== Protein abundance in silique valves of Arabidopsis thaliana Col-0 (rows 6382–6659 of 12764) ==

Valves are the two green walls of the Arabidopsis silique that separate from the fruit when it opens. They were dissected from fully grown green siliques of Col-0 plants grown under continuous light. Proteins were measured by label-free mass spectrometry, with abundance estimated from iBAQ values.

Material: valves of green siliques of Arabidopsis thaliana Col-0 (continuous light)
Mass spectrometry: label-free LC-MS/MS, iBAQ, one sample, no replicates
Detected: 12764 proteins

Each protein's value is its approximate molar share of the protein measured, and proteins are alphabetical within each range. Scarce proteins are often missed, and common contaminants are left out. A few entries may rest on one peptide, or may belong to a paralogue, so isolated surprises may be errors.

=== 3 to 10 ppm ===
Katanin p60 ATPase-containing subunit A1 (AAA1); ABC transporter B family member 6 (ABCB6); ABC transporter I family member 10 (ABCI10); Probable aminotransferase ACS10 (ACS10); AFP homolog 2 (AFPH2); Phospholipid-transporting ATPase 2 (ALA2); Protein ANTAGONIST OF LIKE HETEROCHROMATIN PROTEIN 1 (ALP1); Primary amine oxidase 1 (AO1); Ubiquinol oxidase 3, mitochondrial (AOX3); Auxin response factor 8 (ARF8); AT-rich interactive domain-containing protein 5 (ARID5); ARO4; Actin-related protein 5 (ARP5); Protein ALTERED SEED GERMINATION 2 (ASG2); Uncharacterized calcium-binding protein At1g02270 (At1g02270); Probable plastidic glucose transporter 1 (At1g05030).
At1g05070/T7A14_6 (At1g05070); Organic solute transporter ostalpha protein (DUF300) (At1g11200); Coatomer subunit zeta (At1g15370); Serine-threonine kinase receptor-associated protein (At1g15470); (thale cress) hypothetical protein (At1g16810); F18O14.9 (At1g19370); UPF0725 protein At1g23960 (At1g23960); Probable pre-mRNA-splicing factor ATP-dependent RNA helicase DEAH4 (At1g27900); Probable protein phosphatase 2C 10 (At1g34750); (thale cress) hypothetical protein (At1g47820); F2J10.10 protein (At1g50020); (thale cress) hypothetical protein (At1g50575); Uncharacterized protein At1g53645 (At1g53645); Basic-leucine zipper (BZIP) transcription factor family protein (At1g58110); Pectin lyase-like superfamily protein (At1g60590); At1g61690 (At1g61690).
At1g65000 (At1g65000); Probable 3-hydroxyisobutyrate dehydrogenase-like 3, mitochondrial (At1g71180); Disease resistance protein, putative (At1g72910); CYP708A3 (At1g78490); Probable receptor-like protein kinase At1g80640 (At1g80640); AT2G01710; Alpha/beta-Hydrolases superfamily protein (At2g03140); Ubiquinone biosynthesis protein COQ4 homolog, mitochondrial (At2g03690); Phospholipid scramblase (At2g04940); Plant basic secretory protein (BSP) family protein (At2g15220); PRKR-interacting protein 1 (At2g15270); Translocon-associated protein subunit alpha (At2g16595); Gls protein (DUF810) (At2g20010); Vacuolar-processing enzyme alpha-isozyme (At2g25940); Expressed protein (At2g26680); Acyl-coenzyme A thioesterase 13 (At2g29590).
Uncharacterized protein At2g36480 (At2g36480); Camphor resistance CrcB family protein (At2g41705); Translation initiation factor eIF2B subunit delta (At2g44070); Mitochondrial substrate carrier family protein (At2g46320); Probable pre-mRNA-splicing factor ATP-dependent RNA helicase DEAH3 (At2g47250); Exonuclease family protein (At2g48100); RRM domain-containing protein (At3g01210); GPI ethanolamine phosphate transferase 1 (At3g01380); Putative metallophosphoesterase At3g03305 (At3g03305); Hydroxyproline-rich glycoprotein family protein (At3g03776); PAPA-1-like family protein / zinc finger (HIT type) family protein (At3g06660); Uncharacterized protein (At3g07440); non-specific serine/threonine protein kinase (At3g09010); Pollen Ole e 1 allergen and extensin family protein (At3g09925); Vacuolar protein sorting 55 (VPS55) family protein (At3g11530); Alpha/beta-Hydrolases superfamily protein (At3g11620).
AT3g11880/F26K24_17 (At3g11880); AT3G12915; GDSL esterase/lipase At3g14220 (At3g14220); AT3G14900; S-protein homolog (At3g17080); (thale cress) hypothetical protein (At3g18215); Mitochondrial thiamine diphosphate carrier 1 (At3g21390); 1-deoxy-D-xylulose-5-phosphate synthase (At3g21500); AT3g24190/MUJ8_17 (At3g24190); 3-hydroxyisobutyryl-CoA hydrolase-like protein 4, mitochondrial (At3g24360); CAAX amino terminal protease family protein (At3g26085); Exostosin GT47 domain-containing protein (At3g45400); Protein YIP (At3g52760); D-aminoacid aminotransferase-like PLP-dependent enzymes superfamily protein (At3g54970); At3g55600 (At3g55600); Probable methyltransferase PMT22 (At3g56080).
E3 ubiquitin-protein ligase RMA (At3g58030); AT3G58110; Integrin-linked protein kinase family (At3g58760); (thale cress) hypothetical protein (At3g61770); Adenine nucleotide alpha hydrolases-like superfamily protein (At3g62550); NAD(P)-binding Rossmann-fold superfamily protein (At4g00560); AT4G02720; Transducin family protein (At4g03020); P-loop containing nucleoside triphosphate hydrolases superfamily protein (At4g04180); TMPIT-like protein (At4g10430); Zinc finger (C2H2 type) family protein (At4g12240); AT4G14000; TRAF-like superfamily protein (At4g16045); Putative MO25-like protein At4g17270 (At4g17270); Protein kinase domain-containing protein (At4g20790); Organic solute transporter ostalpha protein (DUF300) (At4g21570).
26S proteasome regulatory particle chain RPT6-like protein (At4g27680); Cell wall hydroxyproline-rich glycoprotein (At4g29240); Nucleoid-associated protein At4g30620, chloroplastic (At4g30620); Endonuclease/exonuclease/phosphatase domain-containing protein (At4g30900); Pentatricopeptide repeat-containing protein At4g35850, mitochondrial (At4g35850); GH10 domain-containing protein (At4g38650); Thaumatin-like protein (At4g38670); Signal transducer, putative (DUF3550/UPF0682) (At4g40050); Probable methyltransferase PMT7 (At5g04060); YCF36, putative (DUF1230) (At5g11840); ABC family ABC transporter, putative (DUF3511) (At5g11970); (thale cress) hypothetical protein (At5g17280); Glutamine-rich protein (At5g17510); At5g19500 (At5g19500); Chaperone DnaJ-domain superfamily protein (At5g22080); Probable folate-biopterin transporter 5 (At5g25040).
Mevalonate kinase (At5g27450); ECA1 gametogenesis family protein (DUF784) (At5g35405); AT5G37480; AT5G42000; Probable aminotransferase TAT2 (At5g53970); Putative pectate lyase 21 (At5g55720); Transmembrane protein 245 (At5g55960); Neprosin PEP catalytic domain-containing protein (At5g56530); At5g58950 (At5g58950); Myosin heavy chain-like protein (At5g59210); AT5G59770; P-loop containing nucleoside triphosphate hydrolases superfamily protein (At5g61450); Probable LRR receptor-like serine/threonine-protein kinase At5g65240 (At5g65240); Leucine-rich repeat (LRR) family protein (At5g66330); CTLH domain-containing protein (At5g66810); Beclin-1-like protein (ATG6).
Autophagy-related protein 8g (ATG8G); Probable beta-1,3-galactosyltransferase 14 (B3GALT14); Brefeldin A-inhibited guanine nucleotide-exchange protein 1 (BIG1); bZIP transcription factor 68 (BZIP68); Probable cinnamyl alcohol dehydrogenase 6 (CAD6); Cationic amino acid transporter 8, vacuolar (CAT8); Cytochrome B5-like protein (CB5LP); Cellulose synthase A catalytic subunit 1 [UDP-forming] (CESA1); Cellulose synthase A catalytic subunit 8 [UDP-forming] (CESA8); Cation/H(+) antiporter 20 (CHX20); Casein kinase 1-like protein 12 (CKL12); Casein kinase 1-like protein 3 (CKL3); Casein kinase 1-like protein 5 (CKL5); Protein CLT3, chloroplastic (CLT3); Probable calcium-binding protein CML21 (CML21); Probable calcium-binding protein CML23 (CML23).
GTP 3',8-cyclase, mitochondrial (CNX2); Probable xyloglucan glycosyltransferase 6 (CSLC6); Cyclin-H1-1 (CYCH1-1); Flavonoid 3'-monooxygenase (CYP75B1); Protease Do-like 9 (DEGP9); Diacylglycerol kinase 1 (DGK1); Protein DOWNY MILDEW RESISTANCE 6 (DMR6); SART-1 family protein DOT2 (DOT2); Inositol diphosphatase DSP1 (DSP1); Deoxyuridine 5'-triphosphate nucleotidohydrolase (DUT); Enoyl-CoA delta isomerase 1, peroxisomal (ECI1); Elongator complex protein 4 (ELP4); Pentatricopeptide repeat-containing protein At3g49240, mitochondrial (EMB1796); Trihelix transcription factor ENAP1 (ENAP1); ADP,ATP carrier protein ER-ANT1 (ER-ANT1); PX domain-containing protein EREL1 (EREL1).
FAD-linked sulfhydryl oxidase ERV1 (ERV1); Protein EXORDIUM-like 1 (EXL1); Expansin-A9 (EXPA9); Palmitoyl-acyl carrier protein thioesterase, chloroplastic (FATB); Formin-like protein 7 (FH7); Fructokinase-like 1, chloroplastic (FLN1); Protein FAR1-RELATED SEQUENCE 9 (FRS9); Formiminotransferase cyclodeaminase-like protein (FTCD-L); ATP-dependent zinc metalloprotease FTSH 10, mitochondrial (FTSH10); Probable inactive ATP-dependent zinc metalloprotease FTSHI 3, chloroplastic (FTSHI3); Flowering time control protein FY (FY); Probable galacturonosyltransferase 13 (GAUT13); Probable galacturonosyltransferase 4 (GAUT4); Peroxisomal (S)-2-hydroxyacid oxidase GLO4 (GLO4); Glutamyl-tRNA reductase-binding protein, chloroplastic (GLUTRBP); Golgi SNAP receptor complex member 1-1 (GOS11).
Glutathione S-transferase U10 (GSTU10); Glutathione S-transferase U4 (GSTU4); L-gulonolactone oxidase 5 (GULLO5); Heavy metal-associated isoprenylated plant protein 34 (HIPP34); High mobility group B protein 2 (HMGB2); Heat stress transcription factor A-1b (HSFA1B); Heat shock protein 90-4 (HSP90-4); HVA22-like protein k (HVA22K); IAA-amino acid hydrolase ILR1-like 6 (ILL6); Probable inositol transporter 2 (INT2); Type I inositol polyphosphate 5-phosphatase 1 (IP5P1); Probable inositol 3-phosphate synthase isozyme 3 (IPS3); Protein IQ-DOMAIN 31 (IQD31); Probable serine/threonine protein kinase IREH1 (IREH1); Lysine-specific demethylase JMJ14 (JMJ14); Endoglucanase 7 (KOR2).
Protein KTI12 homolog (KTI12); Lipoxygenase 6, chloroplastic (LOX6); Leucine-rich repeat extensin-like protein 7 (LRX7); Protein LHCP TRANSLOCATION DEFECT (LTD); Non-specific lipid transfer protein GPI-anchored 12 (LTPG12); Calcium uniporter protein 2, mitochondrial (MCU2); Membrin-11 (MEMB11); Cell division topological specificity factor homolog, chloroplastic (MINE1); Vacuolar fusion protein MON1 homolog (MON1); Multiple organellar RNA editing factor 1, mitochondrial (MORF1); Protein MODIFIER OF SNC1 1 (MOS1); Monosaccharide-sensing protein 1 (MSSP1); NAC domain-containing protein 14 (NAC014); Protein ATAF2 (NAC081); NAD(P)H-quinone oxidoreductase chain 4, chloroplastic (ndhD); Small ribosomal subunit protein mS77 (rPPR2) (NFD5).
Nuclear pore complex protein NUP107 (NUP107); Hyperosmolality-gated Ca2+ permeable channel 1.2 (OSCA1.2); Co-chaperone protein p23-2 (P23-2); Proteasome subunit alpha type-7-B (PAD2); Phosphatidate phosphatase PAH2 (PAH2); Protein PAM71-homolog, chloroplastic (PAM71-HL); Proliferating cell nuclear antigen 2 (PCNA2); Glutathione gamma-glutamylcysteinyltransferase 2 (PCS2); Plasmodesmata-located protein 2 (PDLP2); Peroxidase 72 (PER72); Peroxisome biogenesis factor 10 (PEX10); Prefoldin subunit 3 (PFD3); Phosphatidylinositol 4-phosphate 5-kinase 8 (PIP5K8); Phospholipase A2-beta (PLA2-BETA); Probable pectinesterase/pectinesterase inhibitor 58 (PME58); DNA polymerase epsilon catalytic subunit B (POL2B).
Protein PHLOEM PROTEIN 2-LIKE A10 (PP2A10); Probable protein phosphatase 2C 63 (PP2C63); PRA1 family protein D (PRA1D); Protein PEP-RELATED DEVELOPMENT ARRESTED 1, chloroplastic (PRDA1); Photosystem I reaction center subunit VI-2, chloroplastic (PSAH2); Protein PLASTID TRANSCRIPTIONALLY ACTIVE 14 (PTAC14); Pentatricopeptide repeat-containing protein At1g74850, chloroplastic (PTAC2); U-box domain-containing protein 13 (PUB13); Plant UBX domain-containing protein 13 (PUX13); Sulfhydryl oxidase 1 (QSOX1); Ras-related protein RABA5a (RABA5A); Ubiquitin receptor RAD23b (RAD23B); DEAD-box ATP-dependent RNA helicase 53, mitochondrial (RH53); Serine/threonine-protein kinase RIPK (RIPK); Probable LRR receptor-like serine/threonine-protein kinase RKF3 (RKF3); Probable inactive receptor kinase RLK902 (RLK902).
Receptor-like protein 4 (RLP4); Replication protein A 32 kDa subunit A (RPA2A); 26S proteasome non-ATPase regulatory subunit 1 homolog B (RPN2B); Small ribosomal subunit protein uS7m (RPS7); Exosome complex component RRP41-like (RRP41L); Serine/arginine-rich splicing factor RS40 (RS40); Subtilisin-like protease SBT2.1 (SBT2.1); Serine carboxypeptidase-like 13 (SCPL13); SIS; Signal peptide peptidase-like 2 (SPPL2); Signal peptide peptidase-like 4 (SPPL4); Delta(7)-sterol-C5(6)-desaturase 1 (STE1); Septin and tuftelin-interacting protein 1 homolog 1 (STIPL1); Serine/threonine-protein kinase STY46 (STY46); Disease resistance protein SUMM2 (SUMM2); Sucrose synthase 5 (SUS5).
SUPPRESSOR-OF-WHITE-APRICOT/SURP RNA-binding domain containing protein 1 (SWAP1); Syntaxin-42 (SYP42); Syntaxin-52 (SYP52); Protein trichome birefringence-like 9 (TBL9); Trans-Golgi network-localized SYP41-interacting protein 1 (TNO1); Probable trehalose-phosphate phosphatase G (TPPG); Alpha,alpha-trehalose-phosphate synthase [UDP-forming] 6 (TPS6); Thioredoxin H7 (TRX7); Ubiquitin-conjugating enzyme E2 34 (UBC34); UDP-galactose transporter 1 (UDP-GALT1); UDP-glycosyltransferase 71B2 (UGT71B2); Uridine kinase-like protein 3 (UKL3); Uridine kinase-like protein 4 (UKL4); UDP-galactose/UDP-glucose transporter 3 (UTR3); UDP-xylose transporter 1 (UXT1); Vacuolar protein-sorting-associated protein 37 homolog 2 (VPS37-2).
Vacuolar-sorting receptor 6 (VSR6); WD repeat-containing protein 26 homolog (WDR26); WPP domain-interacting tail-anchored protein 1 (WIT1); Putative E3 ubiquitin-protein ligase XBAT35 (XBAT35); Metal-nicotianamine transporter YSL2 (YSL2); Centromere/kinetochore protein zw10 homolog (ZW10).